## Lipid changes in Hu sheep skeletal muscle satellite cells after insulin adipogenic induction (negative-mode LC-MS)

Satellite cells from the longissimus dorsi of 1-day-old Hu sheep were cultured and then induced with insulin, a classic adipogenic inducer that also affects muscle differentiation. In this study the insulin-treated cells showed a profile of inhibited proliferation and promoted myogenesis. Cells collected after induction were compared with cells collected before it. Lipids were profiled by untargeted reversed-phase LC-MS in negative ion mode.

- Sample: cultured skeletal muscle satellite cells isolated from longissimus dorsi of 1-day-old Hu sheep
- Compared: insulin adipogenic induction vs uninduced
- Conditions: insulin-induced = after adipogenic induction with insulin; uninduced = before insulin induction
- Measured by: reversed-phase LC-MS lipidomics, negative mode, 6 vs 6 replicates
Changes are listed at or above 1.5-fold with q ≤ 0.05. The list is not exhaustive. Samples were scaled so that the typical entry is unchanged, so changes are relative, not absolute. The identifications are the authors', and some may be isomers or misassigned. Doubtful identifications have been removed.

Of 165 compounds compared, 25 were higher and 9 lower in “insulin-induced” than in “uninduced”.

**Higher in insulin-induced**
PE O-36:2: 7.9×; PE O-36:1: 3.9×; LPE O-16:1: 3.7×; LPE O-18:1: 3.5×; PI 18:0_20:2: 3×; PE P-18:1/18:1: 2.8×; PE O-18:1_18:1: 2.7×; FA 20:4: 2.6×; LPE 16:0: 2.3×; PE P-16:0/22:6: 2.3×; FA 22:5: 2.3×; PE O-34:1: 2.2×; SM 36:2;O2: 2.1×; LPC 18:0: 2×; PE O-16:0_22:4: 1.8×; PE 18:0_22:4: 1.8×; LPC 16:1: 1.7×; PE P-16:0/20:4: 1.6×; Cer 18:1;O2/18:0: 1.6×; LPC 17:0: 1.6×; PE O-16:1/22:4: 1.6×; FA 22:6: 1.6×; LPC 16:0: 1.6×; PG 16:0_18:1: 1.6×; PC 14:0_16:1: 1.6×.

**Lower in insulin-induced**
LPC O-18:0: 5×; PC O-16:0_20:4: 4.8×; LPC O-16:0: 3.5×; PC O-16:0/16:0: 3×; LPS 18:1: 2×; PI 18:1_18:1: 1.8×; PI 18:1_18:2: 1.7×; PS 16:0_18:0: 1.7×; PS 18:1_22:6: 1.6×.

Ether-linked ethanolamine lipids rise most, for example PE O-36:2, PE O-36:1, LPE O-16:1 and LPE O-18:1. Ether-linked choline lipids move the other way, with LPC O-18:0, PC O-16:0_20:4 and LPC O-16:0 lower, and the free polyunsaturated fatty acids 20:4 and 22:5 are higher. The induced cells were sampled after additional time in culture, so the comparison reflects culture duration and differentiation state as well as insulin itself. The six replicates per group are separate culture flasks, not cells from separate animals.